# PA 18:0_20:4

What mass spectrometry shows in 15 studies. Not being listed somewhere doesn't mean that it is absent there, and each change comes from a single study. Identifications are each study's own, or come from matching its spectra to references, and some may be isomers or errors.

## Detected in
  liver (Mus musculus) [2 studies]
  lung (Canis lupus familiaris) [1 study]
  lung (Canis lupus familiaris with Toxocara canis) [1 study]
  HCT116 cells (Homo sapiens) [1 study]
  platelets (Homo sapiens) [1 study]
  HEC-1-B cells (Homo sapiens) [1 study]
  OVCAR-8 cells (Homo sapiens) [1 study]
  PANC-1 cells (Homo sapiens) [1 study]
  SW1990 cells (Homo sapiens) [1 study]
  striatum (Mus musculus) [1 study]
  skin (Mus musculus) [1 study]
  megakaryocytes (Mus musculus) [1 study]
  cerebral cortex (Mus musculus) [1 study]
  backfat (Sus scrofa) [1 study]
  liver (Sus scrofa) [1 study]

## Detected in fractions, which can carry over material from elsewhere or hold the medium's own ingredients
  brain, synaptic junctions (Mus musculus) [1 study]
  brain, crude synaptosomal fraction (Rattus norvegicus) [1 study]
  brain, synaptosomes (Rattus norvegicus) [1 study]
  brain, synaptic junctions (Rattus norvegicus) [1 study]

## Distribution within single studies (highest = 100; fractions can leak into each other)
  Rattus norvegicus: fractions of brain: crude synaptosomal fraction 100, synaptic junctions 17, synaptosomes 13

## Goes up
  megakaryocytes from bone marrow of C57BL/6J mice | day 7 thrombopoietin culture vs freshly isolated day 0 | 2.3-fold (n=3)

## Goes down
  human OVCAR-8 ovarian carcinoma cells | MMD knockout vs non-targeting control | 2.6-fold (n=3)

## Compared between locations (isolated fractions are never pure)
  Rattus norvegicus brain | synaptosomes vs crude synaptosomal fraction (P2) | 6.1-fold lower (n=8)